Metabolite changes in the WRP phage-resistant mutant of enterotoxigenic Escherichia coli versus wild type (HILIC panel)

WRP is a phage-resistant mutant of enterotoxigenic Escherichia coli (ETEC) whose resistance is attributed to RapZ. It was compared with its wild-type parent after both were grown for 18 h in LB broth, using targeted LC-MS/MS of cell extracts. RapZ limits production of glucosamine-6-phosphate synthase (GlmS) by promoting degradation of the small RNA GlmZ, so its loss is expected to increase flux into amino-sugar and cell-envelope precursors.

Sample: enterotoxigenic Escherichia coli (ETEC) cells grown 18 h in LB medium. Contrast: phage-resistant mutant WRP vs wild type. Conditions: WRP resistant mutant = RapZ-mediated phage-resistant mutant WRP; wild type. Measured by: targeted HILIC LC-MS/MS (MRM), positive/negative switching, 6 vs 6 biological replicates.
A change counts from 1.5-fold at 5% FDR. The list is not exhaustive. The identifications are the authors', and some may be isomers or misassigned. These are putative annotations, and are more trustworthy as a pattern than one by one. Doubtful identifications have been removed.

Of 51 compounds tested, 15 were higher and 3 lower in “WRP resistant mutant” than in “wild type”.

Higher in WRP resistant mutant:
N-Acetylglucosamine 1-phosphate: 11x, 6/6 agree; Ribulose 5-phosphate: 2.8x, 6/6 agree; Acetyl-CoA: 2.6x, 6/6 agree; Uridine: 2.5x, 6/6 agree; FAD: 2.4x, 6/6 agree; GDP: 2.3x, 6/6 agree; 3-Phosphoglyceric acid: 2.1x, 6/6 agree; UDP: 2.1x, 6/6 agree; Succinyl-CoA: 2.1x, 6/6 agree; FMN: 2x, 6/6 agree; Dihydroxyacetone phosphate: 1.7x, 6/6 agree; Citrulline: 1.7x, 6/6 agree; NADH: 1.6x, 6/6 agree; Glucuronic acid: 1.6x, 6/6 agree; S-Adenosylhomocysteine: 1.6x, 6/6 agree.

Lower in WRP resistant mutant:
Glutamine: 1.7x, 6/6 agree; Cytosine: 1.6x, 6/6 agree; Guanine: 1.6x, 6/6 agree.

The largest rise, about tenfold, is in N-acetylglucosamine 1-phosphate, a direct precursor of UDP-N-acetylglucosamine, which is consistent with derepressed GlmS. Smaller increases affect nucleotides and nucleosides (UDP, GDP, uridine), flavin cofactors and acetyl- and succinyl-CoA. WRP was isolated as a resistant mutant, so mutations besides the one in rapZ may contribute to these changes.